**Negative-ion lipid profile of human EDTA blood plasma from fasting healthy adults**

Venous blood from fasting healthy adult volunteers was collected in EDTA tubes and centrifuged to obtain plasma, the conventional reference material against which blood microsampling devices were compared. Lipids were extracted in a single step with methanol/MTBE and analysed by reversed-phase LC-QTOF mass spectrometry in negative ion mode. Annotation used a targeted database built from a human plasma reference material. Negative mode mainly captures free fatty acids, ceramides and phosphatidylinositols.

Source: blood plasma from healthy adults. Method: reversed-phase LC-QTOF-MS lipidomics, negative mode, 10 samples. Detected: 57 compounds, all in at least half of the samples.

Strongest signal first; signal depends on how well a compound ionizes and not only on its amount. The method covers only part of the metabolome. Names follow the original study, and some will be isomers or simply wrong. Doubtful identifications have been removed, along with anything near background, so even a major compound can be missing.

1. FA 18:1
2. FA 18:2
3. Cer 18:1;O2/24:0
4. Cer 18:1;O2/24:1
5. Cer 18:1;O2/22:0
6. PI 18:0_20:4
7. Cer 18:1;O2/23:0
8. FA 16:1
9. Cer 18:1;O2/26:1
10. Myristic acid
11. FA 20:4
12. FA 18:3
13. Cer 18:1;O2/25:0
14. FA 22:6
15. PI 18:0_18:2
16. Cer 18:1;O2/25:1
17. Cer 18:2;O2/23:0
18. Cer 18:1;O2/16:0
19. Cer 18:1;O2/22:1
20. Cer 18:1;O2/20:0
21. Cer 18:0;O2/22:0
22. Cer 18:0;O2/24:1
23. FA 20:1
24. FA 20:3
25. PI 18:0_18:1
26. FA 20:2
27. Cer 20:1;O2/24:0
28. PI 16:0_18:2
29. PI 16:0_18:1
30. PI 16:1_18:0
31. FA 17:1
32. PI 16:0_20:4
33. PI 18:0_20:3
34. Cer 18:0;O2/23:0
35. FA 22:5
36. Cer 18:1;O2/18:0
37. Hexacosanoic acid
38. FA 24:1
39. FA 22:4
40. FA 14:1
41. PI 18:0_22:6
42. PI 18:1_20:4
43. PI 16:0_20:3
44. FA 20:5
45. Cer 18:1;O2/16:1
46. FA 16:2
47. PI 16:0_22:5
48. Cer 18:1;O2/20:1
49. PI 18:0_22:5
50. LPI 18:0
51. PI 16:0_22:6
52. LPI 20:4
53. FA 22:3
54. Cer 18:0;O2/16:0
55. FA 22:2
56. PI 16:0_16:1
57. LPI 18:2

Oleic and linoleic acids dominate the free fatty acid signal, followed by palmitoleic acid. Ceramides carrying 24:0, 24:1 and 22:0 acyl chains are the most prominent sphingolipids, and PI 18:0_20:4 is the leading phosphatidylinositol. Signal intensities in ESI differ between lipid classes, so rankings across classes do not reflect molar amounts.